**Metabolites detected in the pericarp of ripe yellow pepper (Capsicum annuum) fruit by negative-ion LC-MS**

Pepper fruits were harvested at full ripeness, once the peel had turned completely yellow, and the fleshy fruit wall (pericarp) was separated from the seeds, placenta, calyx and stalk. Fruits from the same plant were pooled, and the ground, freeze-dried tissue was extracted in methanol, acetonitrile and water. The extract was profiled by untargeted reverse-phase UPLC-QTOF mass spectrometry in negative ion mode, with compounds named by database matching.

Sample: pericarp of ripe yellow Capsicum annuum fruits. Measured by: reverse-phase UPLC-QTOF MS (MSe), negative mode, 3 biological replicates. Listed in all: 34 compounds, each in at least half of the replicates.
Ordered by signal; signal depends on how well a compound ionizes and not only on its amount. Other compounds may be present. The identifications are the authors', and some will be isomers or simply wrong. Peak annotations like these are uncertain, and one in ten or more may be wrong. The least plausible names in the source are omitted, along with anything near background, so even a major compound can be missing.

rank	compound
1	Quinic acid
2	Isocitric acid
3	LPE 16:0
4	LPG 16:0
5	Glutathione disulfide
6	Abscisic acid glucose ester
7	Ribose
8	Palmitic acid
9	Tryptophan
10	Ala-Glu
11	Mannose 6-phosphate
12	Threonine
13	UMP
14	Malic acid
15	UDP-galactose
16	Astragalin
17	9-HODE
18	GMP
19	LPC 18:0
20	12,13-DiHOME
21	Phe-Tyr
22	Glutathione
23	Stearic acid
24	Capsaicin
25	Glyceric acid
26	IMP
27	Adenine
28	Tyrosine
29	Abscisic acid
30	Kaempferol
31	Leu-Phe
32	Guanosine
33	Protocatechuic acid
34	Leu-Gln

Quinic acid gives the strongest signal by a wide margin, followed by isocitric acid and lysophospholipids such as LPE 16:0. Abscisic acid glucose ester, the stored conjugate of the ripening-related hormone abscisic acid, ranks near the top. Names come from untargeted database matching, so isomers such as citric and isocitric acid may not be told apart.